Asn-Gly

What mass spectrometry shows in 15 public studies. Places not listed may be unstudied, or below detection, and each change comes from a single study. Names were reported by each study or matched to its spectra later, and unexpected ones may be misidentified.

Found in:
  feces (Homo sapiens) [2 studies]
  liver (Mus musculus) [2 studies]
  cecal contents (Gallus gallus) [1 study]
  liver (Gallus gallus) [1 study]
  seminal plasma (Homo sapiens) [1 study]
  feces (Mus musculus) [1 study]
  gut contents (Mus musculus) [1 study]
  liver (Rattus norvegicus) [1 study]

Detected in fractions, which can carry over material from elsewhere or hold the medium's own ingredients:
  cultured cells, culture medium (Enterococcus faecium) [1 study]
  cultured cells, culture medium (Gordonia sp. HAEJ-1) [1 study]
  gastric cancer organoids, culture medium (Homo sapiens) [1 study]
  cultured cells, culture medium (Lacticaseibacillus rhamnosus) [1 study]
  cultured cells, culture medium (Leucobacter sp. HA-1 with Gordonia sp. HAEJ-1) [1 study]
  cultured cells, culture medium (Limosilactobacillus fermentum) [1 study]